PI 37:4

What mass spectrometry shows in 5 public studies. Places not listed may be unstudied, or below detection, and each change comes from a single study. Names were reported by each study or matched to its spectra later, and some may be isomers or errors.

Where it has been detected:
* HL-60 cells (Homo sapiens) | 1 study
* heart left ventricle (Homo sapiens) | 1 study
* esophageal squamous cell carcinoma cells (Homo sapiens) | 1 study
* liver (Mus musculus) | 1 study
* ovary (Mytilus edulis) | 1 study
* testis (Mytilus edulis) | 1 study